Lipids detected in human LIM1215 colon cancer cells by positive-mode reversed-phase LC-MS

LIM1215 is a human colorectal cancer cell line. Lipids were extracted from cell pellets with chloroform and methanol and profiled by reversed-phase liquid chromatography with high-resolution mass spectrometry, with identities assigned by matching MS/MS spectra to a lipid library. The study looks at ether-linked polyunsaturated phospholipids, which depend on peroxisomes for their synthesis, and at their link to PPARγ signalling. Samples from wild-type cells and cells lacking the peroxisomal enzyme DHRS7B are pooled here into a single list of names.

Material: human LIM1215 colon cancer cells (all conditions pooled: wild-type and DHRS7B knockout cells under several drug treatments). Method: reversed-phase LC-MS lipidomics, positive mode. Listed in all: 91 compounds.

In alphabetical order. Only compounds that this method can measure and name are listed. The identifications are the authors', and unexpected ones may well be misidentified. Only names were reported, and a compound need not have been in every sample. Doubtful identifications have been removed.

BMP 18:1_22:6; BMP 22:6_22:6; CE 16:0; CE 16:1; CE 18:0; CE 18:1; CE 18:2; CE 20:4; CE 22:6; Cer 18:0;O2/22:0.
Cer 18:0;O2/24:0; Cer 18:1;O2/16:0; Cer 18:1;O2/18:0; Cer 18:1;O2/20:0; Cer 18:1;O2/22:0; Cer 18:1;O2/23:0; Cer 18:1;O2/24:0; Cer 18:1;O2/24:1; DG 14:0_16:0; DG 16:0_16:0.
DG 16:0_16:1; DG 16:0_18:0; DG 16:0_18:1; DG 16:0_20:4; DG 16:1_18:1; DG 18:0_18:0; DG 18:0_18:1; DG 18:0_20:4; DG 18:1_18:1; DG 18:1_18:2.
DG 18:1_20:4; HexCer 18:1;O2/16:0; HexCer 18:1;O2/22:0; HexCer 18:1;O2/24:0; HexCer 18:1;O2/24:1; LPC 16:0; LPC 16:1; LPC 18:0; LPC 18:1; LPC 18:2.
LPC 20:4; LPC 22:6; LPE 16:0; LPE 16:1; LPE 18:0; LPE 18:2; LPE 20:4; LPE 22:6; PC 16:0_16:0; PC 16:0_22:6.
PC 18:1_18:1; PE O-16:0/16:1; PE O-16:0/18:2; PE O-16:0/20:4; PE O-16:0/22:4; PE O-16:0/22:5; PE O-16:0/22:6; PE O-16:1_20:4; PE O-18:0/22:4; PE O-18:0/22:5.
PE O-18:0/22:6; PE O-18:1/16:0; PG 18:0_18:1; PS 16:0_22:6; PS 18:1_18:1; TG 14:0_16:0_16:0; TG 14:0_16:0_16:1; TG 14:0_16:0_18:0; TG 14:0_16:0_18:1; TG 14:0_16:1_18:1.
TG 16:0_16:0_18:0; TG 16:0_16:0_18:1; TG 16:0_16:1_18:1; TG 16:0_16:1_18:2; TG 16:0_16:1_20:4; TG 16:0_18:0_18:0; TG 16:0_18:0_18:1; TG 16:0_18:1_18:1; TG 16:0_18:1_18:2; TG 16:0_18:1_20:3.
TG 16:0_18:1_20:4; TG 16:0_18:1_22:5; TG 16:0_18:1_22:6; TG 16:1_18:1_18:2; TG 18:0_18:1_18:1; TG 18:0_18:1_18:2; TG 18:0_18:1_20:1; TG 18:0_18:1_20:4; TG 18:0_18:1_22:6; TG 18:1_18:1_20:1.
TG 18:1_18:1_22:6.

The names cover storage lipids (triacylglycerols, cholesteryl esters), diacylglycerols, ceramides and hexosylceramides, lysophospholipids and bis(monoacylglycero)phosphates, a lysosomal lipid class. Several ether-linked phosphatidylethanolamines carry polyunsaturated chains such as 20:4, 22:4, 22:5 and 22:6; the first steps of ether-lipid synthesis take place in peroxisomes. Lipid names are putative assignments from spectral matching, and chain positions are not resolved in every case.